== Small-molecule profile of control mouse heart by GC-MS ==

Hearts from control mice in a study of cardiovascular-kidney-metabolic (CKM) syndrome were snap-frozen and extracted in cold methanol, chloroform and water. The extracts were dried, methoximated and silylated, then analysed by gas chromatography with electron-impact mass spectrometry, which suits small polar metabolites, sugars, organic acids and free fatty acids. These animals serve as the healthy reference for the CKM model.

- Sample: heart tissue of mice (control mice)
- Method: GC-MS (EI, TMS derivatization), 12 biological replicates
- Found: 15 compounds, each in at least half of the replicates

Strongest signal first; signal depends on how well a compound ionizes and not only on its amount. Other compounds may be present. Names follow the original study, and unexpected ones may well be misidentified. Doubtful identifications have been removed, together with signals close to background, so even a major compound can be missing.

rank,molecule,seen_in
1,Phosphate,12/12
2,Palmitic acid,12/12
3,Cholesterol,12/12
4,Oleic acid,12/12
5,Stearic acid,12/12
6,Glycerol 1-phosphate,12/12
7,Glycerol,9/12
8,Inosine,12/12
9,Palmitoleic acid,12/12
10,Lactic acid,12/12
11,myo-Inositol,10/12
12,Myristic acid,10/12
13,Creatinine,11/12
14,Glycine,11/12
15,Citric acid,9/12

Inorganic phosphate, the long-chain fatty acids palmitic, oleic and stearic acid, and cholesterol give the strongest signals, consistent with a lipid-rich tissue. Glycerol 1-phosphate, lactic acid, citric acid, inosine and creatinine also appear, touching on glycolysis, the citric acid cycle, lipid backbone synthesis and purine breakdown. Heart tissue holds blood, so some of each signal may come from plasma.